HexCer 18:0;O2/16:0;O

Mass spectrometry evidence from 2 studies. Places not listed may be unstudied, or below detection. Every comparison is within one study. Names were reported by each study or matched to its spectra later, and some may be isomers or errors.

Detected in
- feces (Mus musculus) [1 study]
- colon contents (Mus musculus) [1 study]
- colon contents (Mus musculus with Trichinella spiralis) [1 study]

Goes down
- colon contents of male C57BL/6 mice | Trichinella spiralis infection (8 dpi) vs uninfected | 1.7-fold (n=6)